# Cer 40:0;O2

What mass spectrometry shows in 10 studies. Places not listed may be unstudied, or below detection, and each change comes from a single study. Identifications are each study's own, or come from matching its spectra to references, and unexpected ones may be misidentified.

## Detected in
young adult (Caenorhabditis elegans)	1 study
heart left ventricle (Homo sapiens)	1 study
breast milk (Homo sapiens)	1 study
blood serum (Homo sapiens)	1 study
esophageal squamous cell carcinoma cells (Homo sapiens)	1 study
gastrocnemius muscle (Mus musculus)	1 study
inguinal white adipose tissue (Mus musculus)	1 study
blood serum (Mus musculus)	1 study
colon contents (Mus musculus)	1 study
colon contents (Mus musculus with Toxoplasma gondii)	1 study
brown adipose tissue (Mus musculus)	1 study

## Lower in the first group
acute Toxoplasma gondii ME49 infection (day 10) vs PBS-gavaged uninfected — colonic contents of female C57BL/6J mice — 2.1× (n=6)